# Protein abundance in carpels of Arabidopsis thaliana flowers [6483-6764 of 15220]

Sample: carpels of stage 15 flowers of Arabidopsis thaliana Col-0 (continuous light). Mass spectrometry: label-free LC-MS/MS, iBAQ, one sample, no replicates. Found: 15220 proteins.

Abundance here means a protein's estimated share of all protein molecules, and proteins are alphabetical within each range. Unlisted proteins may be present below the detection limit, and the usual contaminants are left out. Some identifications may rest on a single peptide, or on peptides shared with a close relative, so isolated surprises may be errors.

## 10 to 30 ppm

| gene | description |
| --- | --- |
| AAO4 | Aldehyde oxidase 4 |
| ABCB28 | ABC transporter B family member 28 |
| ADF4 | Actin-depolymerizing factor 4 |
| ALB3 | Inner membrane protein ALBINO3, chloroplastic |
| ALF4 | Aberrant root formation protein 4 |
| AMP1 | Probable glutamate carboxypeptidase AMP1 |
| ARAD2 | Probable arabinosyltransferase ARAD2 |
| At1g04290 | (thale cress) hypothetical protein |
| AT1G07030 |  |
| At1g07220 | F10K1.7 protein |
| At1g09910 | rhamnogalacturonan endolyase |
| At1g10350 | J domain-containing protein |
| At1g11200 | Organic solute transporter ostalpha protein (DUF300) |
| At1g14210 | Uncharacterized protein |
| At1g14300 | Protein HGH1 homolog |
| At1g14390 | Probable LRR receptor-like serine/threonine-protein kinase At1g14390 |
| At1g17330 | HD/PDEase domain-containing protein |
| At1g21660 | AT1G21660 protein |
| At1g22660 | Polynucleotide adenylyltransferase family protein |
| At1g23500 | GDSL esterase/lipase At1g23500 |
| At1g28140 | F3H9.20 protein |
| At1g28305 | S-protein homolog |
| At1g31530 | Endonuclease/exonuclease/phosphatase family protein |
| At1g44770 | At1g44770 |
| At1g45150 | Alpha-1,6-mannosyl-glycoprotein 2-beta-N-acetylglucosaminyltransferase |
| At1g47640 | BOS complex subunit TMEM147 |
| At1g53050 | F8L10.9 protein |
| At1g54610 | Probable serine/threonine-protein kinase At1g54610 |
| At1g63850 | BTB/POZ domain-containing protein At1g63850 |
| At1g64840 | F-box/kelch-repeat protein At1g64840 |
| At1g67590 | Remorin C-terminal domain-containing protein |
| At1g67880 | Beta-1,4-N-acetylglucosaminyltransferase family protein |
| AT1G72040 |  |
| At1g72170 | MICOS complex subunit Mic10 |
| At1g75220 | Sugar transporter ERD6-like 6 |
| At1g76050 | RNA pseudouridine synthase 2, chloroplastic |
| AT1G77420 |  |
| AT1G78880 |  |
| At1g79820 | Probable plastidic glucose transporter 3 |
| At2g03480 | Probable methyltransferase PMT5 |
| At2g03780 | At2g03780 |
| At2g04570 | GDSL esterase/lipase At2g04570 |
| At2g04650 | Uncharacterized protein |
| At2g13440 | Glucose-inhibited division family A protein |
| At2g16460 | Uncharacterized protein |
| At2g18245 | Alpha/beta-Hydrolases superfamily protein |
| At2g20560 | J domain-containing protein |
| At2g23390 | Uncharacterized protein |
| At2g25530 | AFG1-like ATPase family protein |
| At2g28600 | DEAD/DEAH-box helicase domain-containing protein |
| At2g33600 | CRL2 |
| At2g34310 | Uncharacterized protein |
| At2g39420 | Putative phospholipase |
| At2g39670 | Radical SAM superfamily protein |
| At2g40800 | (thale cress) hypothetical protein |
| At2g41650 | (thale cress) hypothetical protein |
| At2g42770 | Expressed protein |
| At2g46900 | AT2G46900 protein |
| At3g03560 | Uncharacterized protein |
| AT3G10630 | Glycosyltransferase |
| At3g12000 | non-specific serine/threonine protein kinase |
| At3g13800 | At3g13800 |
| At3g15940 | Glycosyl transferase family 1 domain-containing protein |
| At3g16230 | AT3G16230 protein |
| At3g17152 | Pectinesterase inhibitor domain-containing protein |
| At3g18230 | Uncharacterized protein At3g18230 |
| At3g18430 | Calcineurin b subunit (Protein phosphatase 2b regulatory subunit)-like protein |
| At3g24530 | AAA-type ATPase family protein / ankyrin repeat family protein |
| At3g25700 | Eukaryotic aspartyl protease family protein |
| At3g25840 | Protein kinase like protein |
| At3g28460 | Methyltransferase |
| At3g28750 | Uncharacterized protein |
| At3g45620 | Transducin/WD40 repeat-like superfamily protein |
| At3g48440 | Zinc finger CCCH domain-containing protein 43 |
| At3g48540 | dCMP deaminase |
| At3g49540 | (thale cress) hypothetical protein |
| AT3G49800 |  |
| At3g52470 | (thale cress) hypothetical protein |
| At3g58470 | Protein-lysine N-methyltransferase At3g58470 |
| At3g59850 | (thale cress) hypothetical protein |
| At4g01590 | DNA-directed RNA polymerase III subunit |
| At4g01870 | TolB protein-like protein |
| At4g02860 | Uncharacterized protein At4g02860 |
| At4g08230 | Glycine-rich protein |
| At4g08690 | (thale cress) hypothetical protein |
| At4g10470 | At4g10470 |
| At4g12070 | Uncharacterized protein At4g12070/F16J13_140 |
| At4g12230 | Maspardin |
| At4g17650 | (thale cress) hypothetical protein |
| At4g19185 | WAT1-related protein At4g19185 |
| At4g20720 | GD3B |
| At4g22530 | S-adenosyl-L-methionine-dependent methyltransferases superfamily protein |
| At4g23730 | glucose-6-phosphate 1-epimerase |
| At4g25780 | SCP domain-containing protein |
| At4g25870 | At4g25870 |
| At4g26370 | Antitermination NusB domain-containing protein |
| At4g26480 | KH domain-containing protein At4g26480 |
| At4g28820 | At4g28820 |
| At4g30820 | Cyclin-dependent kinase-activating kinase assembly factor-related / CDK-activating kinase assembly factor-like protein |
| At4g31130 | (thale cress) hypothetical protein |
| At4g31930 | Mitochondrial glycoprotein family protein |
| At4g35560 | Uncharacterized protein At4g35560 |
| At4g37310 | Cytochrome P450 like protein |
| At4g38760 | Uncharacterized protein AT4g38760 |
| At5g01200 | (thale cress) hypothetical protein |
| At5g01260 | Carbohydrate-binding-like fold |
| At5g02590 | Tetratricopeptide repeat (TPR)-like superfamily protein |
| At5g05200 | Uncharacterized aarF domain-containing protein kinase At5g05200, chloroplastic |
| At5g05950 | (thale cress) hypothetical protein |
| At5g12270 | 1-AMINOCYCLOPROPANE-1-CARBOXYLATE OXIDASE-like protein |
| At5g12980 | Uncharacterized protein At5g12980 |
| At5g13970 | U5 small nuclear ribonucleoprotein TSSC4 |
| At5g14710 | (thale cress) hypothetical protein |
| At5g15680 | (thale cress) hypothetical protein |
| At5g16890 | Exostosin family protein |
| At5g18970 | (thale cress) hypothetical protein |
| At5g19950 | Tudor domain protein (DUF1767) |
| At5g25490 | Ran BP2/NZF zinc finger-like superfamily protein |
| At5g26700 | Probable germin-like protein subfamily 2 member 5 |
| At5g28300 | Trihelix transcription factor GTL2 |
| At5g35170 | Adenylate kinase 5, chloroplastic |
| At5g38520 | AB hydrolase-1 domain-containing protein |
| At5g40710 | C2H2-type domain-containing protein |
| At5g41330 | BTB/POZ domain-containing protein At5g41330 |
| AT5G46840 |  |
| AT5G47420 |  |
| At5g51220 | Uncharacterized protein At5g51220 |
| AT5G54940 |  |
| AT5G58210 |  |
| At5g58300 | Probable inactive receptor kinase At5g58300 |
| At5g58480 | Glucan endo-1,3-beta-glucosidase 9 |
| At5g59250 | D-xylose-proton symporter-like 3, chloroplastic |
| At5g60030 | Uncharacterized protein |
| AT5G63040 |  |
| At5g65490 | Protein ecdysoneless homolog |
| At5g66090 | Cell wall integrity/stress response component |
| ATG4B | Cysteine protease ATG4b |
| ATJ16 | Chaperone protein dnaJ 16 |
| AUG7 | AUGMIN subunit 7 |
| AUXI1 | Auxilin-related protein 1 |
| BPM4 | BTB/POZ and MATH domain-containing protein 4 |
| BZIP68 | bZIP transcription factor 68 |
| CAPH | Condensin complex subunit 2 |
| CBSDUF2 | DUF21 domain-containing protein At4g14230 |
| CHMP1A | ESCRT-related protein CHMP1A |
| CHR24 | Protein CHROMATIN REMODELING 24 |
| CID10 | Polyadenylate-binding protein-interacting protein 10 |
| CITRX | Thioredoxin-like protein CITRX, chloroplastic |
| CKB3 | Casein kinase II subunit beta-3 |
| CKL3 | Casein kinase 1-like protein 3 |
| CKL7 | Casein kinase 1-like protein 7 |
| CNX3 | Cyclic pyranopterin monophosphate synthase, mitochondrial |
| COX6B-3 | Cytochrome c oxidase subunit 6b-3 |
| CRY1 | Cryptochrome-1 |
| CSTF64 | Cleavage stimulating factor 64 |
| CYP77B1 |  |
| CYP97B3 | Cytochrome P450 97B3, chloroplastic |
| DAPB3 | Dihydrodipicolinate reductase-like protein CRR1, chloroplastic |
| DEGP5 | Protease Do-like 5, chloroplastic |
| DER2.2 | Derlin-2.2 |
| DHS | Deoxyhypusine synthase |
| DPB3-1 | DNA polymerase II subunit B3-1 |
| DRMH1 | Dormancy-associated protein homolog 1 |
| EC1.4 | Egg cell-secreted protein 1.4 |
| ECT11 |  |
| EFL2 | Protein ELF4-LIKE 2 |
| EMB260 |  |
| ESP4 |  |
| FDM4 | Factor of DNA methylation 4 |
| FIPS5 | FIP1[V]-like protein |
| FLP1 | Flowering-promoting factor 1-like protein 1 |
| FMOGS-OX2 | Flavin-containing monooxygenase FMO GS-OX2 |
| FPP6 | Filament-like plant protein 6 |
| GA2 | Ent-kaur-16-ene synthase, chloroplastic |
| GATA28 | GATA transcription factor 28 |
| GGH1 | Gamma-glutamyl hydrolase 1 |
| GK-2 | Guanylate kinase 2 |
| GMT1 | Glycosylinositol phosphorylceramide mannosyl transferase 1 |
| GONST3 | GDP-mannose transporter GONST3 |
| GRIK2 | Serine/threonine-protein kinase GRIK2 |
| HIPP33 | Heavy metal-associated isoprenylated plant protein 33 |
| HPTG1 | Hydroxyproline O-galactosyltransferase HPGT1 |
| HVA22A | HVA22-like protein a |
| HVA22I | HVA22-like protein i |
| ICR1 | Interactor of constitutive active ROPs 1 |
| IMPA9 | Importin subunit alpha-9 |
| INO80 | Chromatin-remodeling ATPase INO80 |
| IPT9 | tRNA dimethylallyltransferase 9 |
| IRX10 | Probable beta-1,4-xylosyltransferase IRX10 |
| ISA2 | Isoamylase 2, chloroplastic |
| KIN5C | Kinesin-like protein KIN-5C |
| KIN7D | Kinesin-like protein KIN-7D, mitochondrial |
| KPHMT2 | 3-methyl-2-oxobutanoate hydroxymethyltransferase 2, mitochondrial |
| LACS5 | Long chain acyl-CoA synthetase 5 |
| LOG2 | Probable E3 ubiquitin-protein ligase LOG2 |
| LPR2 | Multicopper oxidase LPR2 |
| MAN7 | Mannan endo-1,4-beta-mannosidase 7 |
| MAPDA | N6-mAMP deaminase |
| MAPR4 | Membrane-associated progesterone-binding protein 4 |
| MDN1 | Midasin |
| MED10B | Mediator of RNA polymerase II transcription subunit 10b |
| MED28 | Mediator of RNA polymerase II transcription subunit 28 |
| MFDR | NADPH:adrenodoxin oxidoreductase, mitochondrial |
| MGD1 | Monogalactosyldiacylglycerol synthase 1, chloroplastic |
| MKK4 | Mitogen-activated protein kinase kinase 4 |
| ML1 | Protein MEI2-like 1 |
| MOB1A | MOB kinase activator-like 1A |
| MRF2 | MA3 DOMAIN-CONTAINING TRANSLATION REGULATORY FACTOR 2 |
| MRS2-2 | Magnesium transporter MRS2-2 |
| MSRA3 | Peptide methionine sulfoxide reductase A3 |
| MTA | N(6)-adenosine-methyltransferase MT-A70-like |
| NAPRT2 | Nicotinate phosphoribosyltransferase 2 |
| NAT2 | Nucleobase-ascorbate transporter 2 |
| NOL | Chlorophyll(ide) b reductase NOL, chloroplastic |
| NOP2C | rRNA (cytosine-C(5))-methyltransferase NOP2C |
| NUP93B | Nuclear pore complex protein NUP93B |
| OBAP2B | Oil body-associated protein 2B |
| OFUT35 | O-fucosyltransferase 35 |
| OFUT36 | O-fucosyltransferase 36 |
| PAE10 | Pectin acetylesterase 10 |
| PAH1 | Phosphatidate phosphatase PAH1 |
| PAO2 | Polyamine oxidase 2 |
| PDCB5 | PLASMODESMATA CALLOSE-BINDING PROTEIN 5 |
| PER67 | Peroxidase 67 |
| PFK4 | ATP-dependent 6-phosphofructokinase 4, chloroplastic |
| PGR | Protein PGR |
| PHIP1 | Phragmoplastin interacting protein 1 |
| PHYE | Phytochrome E |
| PIL1 | Transcription factor PIL1 |
| PME4 | Pectinesterase 4 |
| PNG1 | Peptide-N(4)-(N-acetyl-beta-glucosaminyl)asparagine amidase |
| PP2A8 | Protein PHLOEM PROTEIN 2-LIKE A8 |
| PREP2 | Presequence protease 2, chloroplastic/mitochondrial |
| PTAC18 |  |
| PURU1 | Formyltetrahydrofolate deformylase 1, mitochondrial |
| PXC3 | Leucine-rich repeat receptor-like tyrosine-protein kinase PXC3 |
| RAD50 | DNA repair protein RAD50 |
| RALFL19 | Protein RALF-like 19 |
| RBL2 | RHOMBOID-like protein 2 |
| REF6 | Lysine-specific demethylase REF6 |
| RER1A | Protein RER1A |
| RH17 | DEAD-box ATP-dependent RNA helicase 17 |
| RH36 | DEAD-box ATP-dependent RNA helicase 36 |
| RID3 | Protein ROOT INITIATION DEFECTIVE 3 |
| S-RBP11 | Small RNA-binding protein 11, chloroplastic |
| SBTI1.1 | Subtilisin-like protease SBT1.1 |
| SCPL10 | Serine carboxypeptidase-like 10 |
| SDR | Tropinone reductase homolog At2g29360 |
| SNL6 | Paired amphipathic helix protein Sin3-like 6 |
| SPH11 | S-protein homolog 11 |
| SQD2 | Sulfoquinovosyl transferase SQD2 |
| SRF7 | Protein STRUBBELIG-RECEPTOR FAMILY 7 |
| SRFR1 | Suppressor of RPS4-RLD 1 |
| SRG1 | Protein SRG1 |
| SRT2 | NAD-dependent protein deacylase SRT2 |
| SSP5 |  |
| STN7 | Serine/threonine-protein kinase STN7, chloroplastic |
| STR18 | Thiosulfate sulfurtransferase 18 |
| SUC4 | Sucrose transport protein SUC4 |
| SUVH1 | Histone-lysine N-methyltransferase, H3 lysine-9 specific SUVH1 |
| SUVH9 | Histone-lysine N-methyltransferase family member SUVH9 |
| TAF15 | Transcription initiation factor TFIID subunit 15 |
| TBL16 | Protein trichome birefringence-like 16 |
| TCP21 | Transcription factor TCP21 |
| TKPR2 | Tetraketide alpha-pyrone reductase 2 |
| TRZ3 | tRNase Z TRZ3, mitochondrial |
| TTL3 | Inactive TPR repeat-containing thioredoxin TTL3 |
| TTN9 |  |
| UBP8 | Ubiquitin carboxyl-terminal hydrolase 8 |
| UGE5 | UDP-glucose 4-epimerase 5 |
| UGT74C1 | UDP-glycosyltransferase 74C1 |
| UKL4 | Uridine kinase-like protein 4 |
| UPL6 | E3 ubiquitin-protein ligase UPL6 |
| VPS39 | Vacuolar sorting protein 39 |
| VTI12 | Vesicle transport v-SNARE 12 |
| WIT1 | WPP domain-interacting tail-anchored protein 1 |
| XEG113 | Arabinosyltransferase XEG113 |
| XI-2 | Myosin-6 |
| XPD | General transcription and DNA repair factor IIH helicase subunit XPD |
| XTH19 | Xyloglucan endotransglucosylase/hydrolase protein 19 |
| YY1 | Zinc finger transcription factor YY1 |
| ZW10 | Centromere/kinetochore protein zw10 homolog |